Metabolites detected in mouse orthotopic G422 glioblastoma tumours by positive-mode reverse-phase LC-MS

Orthotopic G422 glioblastomas were grown in mouse brain, and the mice received either the CD73 inhibitor AB680 or borneol. CD73 produces adenosine from AMP outside cells, and adenosine dampens anti-tumour immunity. Tumours were collected after perfusion to clear blood, extracted with cold methanol and surveyed by untargeted positive-mode LC-MS. The names reported across all animals are listed together.

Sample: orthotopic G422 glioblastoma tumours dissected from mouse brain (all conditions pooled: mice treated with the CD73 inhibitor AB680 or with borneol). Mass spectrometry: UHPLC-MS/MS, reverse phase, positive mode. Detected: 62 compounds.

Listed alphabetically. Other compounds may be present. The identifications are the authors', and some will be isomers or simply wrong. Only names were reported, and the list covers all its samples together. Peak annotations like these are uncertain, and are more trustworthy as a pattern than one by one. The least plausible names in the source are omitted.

1-Methylhistidine; 2-Methylbutyrylcarnitine; 5'-Methylthioadenosine; Ala-Lys; Arginine; Ascorbic acid; Aspartic acid; CAR 14:1; CAR 16:0; CAR 16:1; CAR 18:0; CAR 18:1; CAR 18:2; CAR 20:4; CAR 2:0; Carnitine; Carnosine; CDP-choline; Choline; Citrulline; CMP; Creatine; Cysteine.
Cysteine-glutathione disulfide; Cytidine; Dephospho-CoA; Fructose 6-phosphate; GABA; gamma-Glu-Glu; gamma-Glu-Leu; Glutamic acid; Glutamine; Glutathione; Glutathione disulfide; GMP; Guanidoacetic acid; Histidine; Hypoxanthine; Inosine; Inositol; LPC 16:0; LPC 16:1; LPC 18:0; LPC 18:1; LPC 18:2; LPC 20:4.
LPC 22:6; Lysine; N-Acetylaspartic acid; N6,N6,N6-Trimethyllysine; Nicotinamide; Ornithine; Phenylalanine; Phosphocholine; Phosphocreatine; S-Adenosylhomocysteine; S-Adenosylmethionine; SDMA; Spermine; Taurine; Thiamine; UMP.

Acylcarnitines ranging from acetylcarnitine to long-chain species appear alongside creatine and phosphocreatine, glutathione and its disulfide, and the methyl donor S-adenosylmethionine with its product S-adenosylhomocysteine. GABA and N-acetylaspartate point to some normal brain tissue being dissected with the tumour.